2,7,4'-Trihydroxyisoflavanone

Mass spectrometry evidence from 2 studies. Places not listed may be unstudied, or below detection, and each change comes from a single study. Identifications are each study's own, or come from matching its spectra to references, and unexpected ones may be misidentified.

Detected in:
  root (Glycine max) [2 studies]
  leaf (Glycine max) [1 study]
  seed (Glycine max) [1 study]
  stem (Glycine max) [1 study]

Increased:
  high-protein low-oil substitution line vs Suinong14, in roots of Glycine max plants at 85 days: 1.6x (n=6)

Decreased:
  salt stress vs untreated, in roots of soybean (Glycine max) plants: 4.2x (n=4)